## Liver metabolites in mice given a lethal dose of etomidate compared with etomidate-free controls (HILIC positive mode)

Etomidate is an imidazole intravenous anaesthetic that enhances GABA-A receptor signalling and also inhibits adrenal 11β-hydroxylase, blocking cortisol and corticosterone synthesis. It is also misused for its rewarding effects. Mice were exposed to graded doses of etomidate, and tissue from the right lobe of the liver was profiled by untargeted polar metabolomics. This comparison sets the lethal-dose group against control animals that received no etomidate.

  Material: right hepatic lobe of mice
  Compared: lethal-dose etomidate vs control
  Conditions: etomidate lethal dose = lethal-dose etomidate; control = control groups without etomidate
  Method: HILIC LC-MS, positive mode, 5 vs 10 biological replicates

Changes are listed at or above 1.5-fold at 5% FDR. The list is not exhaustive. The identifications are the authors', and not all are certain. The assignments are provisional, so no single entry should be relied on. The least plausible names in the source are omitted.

Of 185 compounds tested, 2 were higher and 4 lower in “etomidate lethal dose” than in “control”.

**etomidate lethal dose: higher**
Name,Fold change,Replicates agreeing
Etomidate,1600-fold,5/5
LPI 18:0,5.5-fold,5/5

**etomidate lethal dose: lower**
Metabolite,Fold change,Replicates agreeing
3-Methylglutarylcarnitine,16-fold,5/5
UMP,4-fold,5/5
Glutarylcarnitine,2.7-fold,5/5
Dimethylglycine,1.9-fold,5/5

Etomidate itself is measured at very high levels only in exposed livers, which confirms the exposure. Two acylcarnitines that come from lysine and leucine breakdown, glutarylcarnitine and 3-methylglutarylcarnitine, are lower, along with UMP and dimethylglycine. Because this dose was lethal, some differences may reflect the dying or post-mortem state of the tissue rather than a direct effect of the drug.